**His-His**

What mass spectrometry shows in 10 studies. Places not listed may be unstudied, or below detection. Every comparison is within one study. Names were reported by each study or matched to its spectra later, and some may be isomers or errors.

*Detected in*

  whole body (Anopheles coluzzii with Plasmodium falciparum) [1 study]
  whole larva (Bombyx mori) [1 study]
  intestine (Ctenopharyngodon idella) [1 study]
  liver (Eleutheronema tetradactylum) [1 study]
  mycelium (Fusarium oxysporum) [1 study]
  cecal contents (Gallus gallus) [1 study]
  jejunal contents (Gallus gallus) [1 study]
  left atrial appendage (Homo sapiens) [1 study]
  intestinal contents (Mus musculus) [1 study]
  colon contents (Mus musculus) [1 study]